# Metabolites of doxorubicin-treated mouse heart, positive-ion LC-MS

Mice were treated with doxorubicin, an anthracycline chemotherapy drug that can injure the heart by damaging cardiomyocyte mitochondria, and whole hearts were collected. Methanol extracts were profiled by untargeted reverse-phase LC-MS in positive-ion mode, which detects choline-containing lipids, acylcarnitines and amino acids well.

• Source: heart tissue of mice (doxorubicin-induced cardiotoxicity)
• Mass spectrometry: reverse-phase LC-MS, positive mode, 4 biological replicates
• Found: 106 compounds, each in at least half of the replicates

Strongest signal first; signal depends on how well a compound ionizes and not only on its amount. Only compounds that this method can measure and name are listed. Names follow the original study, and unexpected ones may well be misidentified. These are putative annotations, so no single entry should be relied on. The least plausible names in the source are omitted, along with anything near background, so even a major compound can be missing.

| Rank | Compound |
| --- | --- |
| 1 | LPC 22:6 |
| 2 | CAR 2:0 |
| 3 | Carnitine |
| 4 | LPC 18:2 |
| 5 | LPE 18:0 |
| 6 | Nicotinamide |
| 7 | LPC 20:4 |
| 8 | Taurine |
| 9 | PC 18:2_18:2 |
| 10 | PC 16:0_22:6 |
| 11 | LPE 22:6 |
| 12 | IMP |
| 13 | LPE 18:1 |
| 14 | LPC 16:0 |
| 15 | PC 18:1_18:1 |
| 16 | Arginine |
| 17 | Phenylalanine |
| 18 | LPE 16:0 |
| 19 | Methionine |
| 20 | Betaine |
| 21 | AMP |
| 22 | LPE 20:4 |
| 23 | Pantothenic acid |
| 24 | CAR 18:1 |
| 25 | LPI 18:0 |
| 26 | LPE 18:2 |
| 27 | CAR 20:4 |
| 28 | CAR 16:0 |
| 29 | PE 16:0_22:6 |
| 30 | CAR 3:0 |
| 31 | Lysine |
| 32 | PC 16:0_16:0 |
| 33 | GMP |
| 34 | Glutathione disulfide |
| 35 | PC 16:1_22:6 |
| 36 | Glycerophosphocholine |
| 37 | CAR 18:0 |
| 38 | Deoxycarnitine |
| 39 | Tyrosine |
| 40 | Stearoyl ethanolamide |
| 41 | S-Adenosylmethionine |
| 42 | PC P-16:0/22:6 |
| 43 | Adenosine |
| 44 | Creatinine |
| 45 | Sphingosine |
| 46 | FAD |
| 47 | LPC 22:5 |
| 48 | LPC 20:2 |
| 49 | 3-Hydroxyisovalerylcarnitine |
| 50 | Citrulline |
| 51 | Tryptophan |
| 52 | Carnosine |
| 53 | LPC 20:5 |
| 54 | LPC 14:0 |
| 55 | PC P-18:1/22:6 |
| 56 | CAR 16:1 |
| 57 | Oleoyl ethanolamide |
| 58 | Cytidine |
| 59 | Serine |
| 60 | PG 16:0_18:2 |
| 61 | CAR 4:0 |
| 62 | Hypotaurine |
| 63 | CAR 14:0 |
| 64 | CDP-choline |
| 65 | Adenine |
| 66 | LPC 16:1 |
| 67 | UMP |
| 68 | PC 22:6_22:6 |
| 69 | Linoleoyl ethanolamide |
| 70 | myo-Inositol |
| 71 | 5'-Methylthioadenosine |
| 72 | PC P-18:1/16:0 |
| 73 | Anserine |
| 74 | Xanthine |
| 75 | Putrescine |
| 76 | LPE 16:1 |
| 77 | CAR 12:0 |
| 78 | Pipecolic acid |
| 79 | LPE 22:4 |
| 80 | CAR 14:1 |
| 81 | Choline |
| 82 | LPE 20:3 |
| 83 | HexCer 18:1;O2/16:0 |
| 84 | Uracil |
| 85 | N-Acetylmethionine |
| 86 | Dephospho-CoA |
| 87 | 1-Methylhistidine |
| 88 | CAR 10:0 |
| 89 | Riboflavin |
| 90 | CAR 8:0 |
| 91 | LPE 22:5 |
| 92 | Glycine |
| 93 | CAR 6:0 |
| 94 | N1-Methyl-2-pyridone-5-carboxamide |
| 95 | NADP+ |
| 96 | CAR 12:1 |
| 97 | Cer 18:1;O2/18:0 |
| 98 | CAR 10:1 |
| 99 | CAR 14:2 |
| 100 | NAD+ |
| 101 | 3-Aminoisobutyric acid |
| 102 | GDP |
| 103 | Thiamine pyrophosphate |
| 104 | Leu-Val |
| 105 | Cer 18:1;O2/16:0 |
| 106 | CDP |

Acetylcarnitine and free carnitine rank near the top, with a series of longer-chain acylcarnitines further down, consistent with the heart's heavy use of fatty acid oxidation. Lysophosphatidylcholines, especially the 22:6 species, and taurine are also prominent.